**Metabolites detected in mouse MC3T3-E1 pre-osteoblasts by negative-mode HILIC LC-MS**

MC3T3-E1 is a mouse calvarial pre-osteoblast line that is widely used to study bone-forming cells. The cells were transfected with either a non-targeting control siRNA or an siRNA against connexin 43 (Gja1). Connexin 43 is the main gap junction protein of osteoblasts and links neighbouring bone cells. The list combines both conditions and gives the compounds annotated from whole-cell extracts in negative ion mode, without amounts.

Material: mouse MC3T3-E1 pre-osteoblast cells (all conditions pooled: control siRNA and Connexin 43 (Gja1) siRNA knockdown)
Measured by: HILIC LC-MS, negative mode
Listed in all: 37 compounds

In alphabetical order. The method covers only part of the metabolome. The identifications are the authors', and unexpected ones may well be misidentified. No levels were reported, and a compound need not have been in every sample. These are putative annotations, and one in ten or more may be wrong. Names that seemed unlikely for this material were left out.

2-Oxobutanoic acid
2-Oxoglutaric acid
3-Hydroxy-3-methylglutaric acid
3-Methyl-2-oxovaleric acid
Adenine
Arachidonic acid
Aspartic acid
Cholesterol sulfate
Deoxyuridine
FA 20:2
Glutamic acid
Guanine
Guanosine
Hypoxanthine
Lactic acid
LPE 18:0
LPE 18:1
Malic acid
Methionine
myo-Inositol
N-Acetylaspartic acid
N-Acetylglutamic acid
Pentadecanoic acid
Phosphate
Pyrophosphate
Serine
Stearic acid
Succinic acid
Taurine
Threonine
Tyrosine
UDP-glucose
UDP-glucuronic acid
UDP-N-acetylgalactosamine
UMP
Uracil
Uridine

The annotations cover central carbon metabolism (lactate, malate, succinate, 2-oxoglutarate), amino acids and purine and pyrimidine bases and nucleosides. Several nucleotide sugars were annotated, among them UDP-glucose, UDP-glucuronic acid and UDP-N-acetylgalactosamine. These are donors used in building glycosaminoglycans and other glycoconjugates. Identifications rest on accurate mass and spectral matching, so isomers such as the branched-chain keto acids may not be fully resolved.